## N-Acetyltyramine

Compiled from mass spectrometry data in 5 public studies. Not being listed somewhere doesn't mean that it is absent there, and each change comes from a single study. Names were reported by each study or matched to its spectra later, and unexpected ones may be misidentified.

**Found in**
embryo (Anopheles gambiae); 1 study
hindgut (Apis mellifera); 1 study
midgut (Bombyx mori); 1 study
carcass (Drosophila melanogaster); 1 study
forewing (Lycorma delicatula); 1 study

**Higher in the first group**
embryos laid by blood-fed Anopheles gambiae females; maternal AgTL2 knockdown vs dsGFP control, embryos at 36-38 h after laying: 3.3x (n=3)
embryos laid by blood-fed Anopheles gambiae females; 36-38 h vs 4-6 h after laying, dsGFP control embryos: 32x (n=3)